Title: TG 20:1_34:0

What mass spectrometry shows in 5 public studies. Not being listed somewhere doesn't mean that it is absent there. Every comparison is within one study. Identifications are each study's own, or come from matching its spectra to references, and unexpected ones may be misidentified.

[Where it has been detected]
N/TERT-1 cells (Homo sapiens): 1 study
786-O xenograft tumor (Homo sapiens with Mus musculus): 1 study
blood serum (Homo sapiens): 1 study
blood plasma (Homo sapiens): 1 study
EO771 cells (Mus musculus): 1 study

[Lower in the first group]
palmitoleic acid (5 µM, 2 days) vs DMSO — mouse EO771 breast cancer cells — 4.3× (n=3)